# Metabolites annotated in serum of aged Wistar rats (reverse-phase LC-MS, negative ion mode)

This list covers serum from 21-month-old male Wistar rats, with all groups pooled. The groups were untreated rats, rats given the Ayurvedic gooseberry-based preparation Amalaki rasayana orally for 18 months, and rats given its ghee-and-honey vehicle for the same period. Features were annotated by accurate mass against a metabolome database.

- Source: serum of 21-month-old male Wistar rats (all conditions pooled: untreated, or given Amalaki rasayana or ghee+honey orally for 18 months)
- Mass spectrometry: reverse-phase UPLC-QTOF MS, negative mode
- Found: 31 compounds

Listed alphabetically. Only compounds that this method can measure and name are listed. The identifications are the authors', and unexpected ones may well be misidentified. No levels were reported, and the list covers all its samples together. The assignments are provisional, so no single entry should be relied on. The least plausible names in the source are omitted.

- 12,13-DiHOME
- 12-HETE
- 13-HODE
- Adrenic acid
- Biliverdin
- CAR 10:0
- Deoxyuridine
- Equol 4'-O-glucuronide
- Genistein 4'-O-glucuronide
- Glu-Phe
- Heptadecanoic acid
- Hexadecanedioic acid
- Indoxyl sulfate
- LPC 17:0
- LPC 18:0
- LPC 18:1
- LPE 16:0
- LPE 16:1
- LPE 18:1
- LPE 18:2
- LPE 20:4
- LPE 22:5
- LPE 22:6
- Nonadecanoic acid
- p-Cresol glucuronide
- S1P
- Taurine
- Taurodeoxycholic acid
- Tauroursodeoxycholic acid
- Tyrosine
- Uric acid

Gut-microbial and dietary conjugates stand out, including indoxyl sulfate, p-cresol glucuronide, and glucuronides of the soy isoflavone genistein and of equol, a gut-microbial product of the soy isoflavone daidzein. Taurine-conjugated bile acids reflect the rat's preference for taurine conjugation. Oxidized linoleic and arachidonic acid products (12,13-DiHOME, 13-HODE, 12-HETE) were also annotated.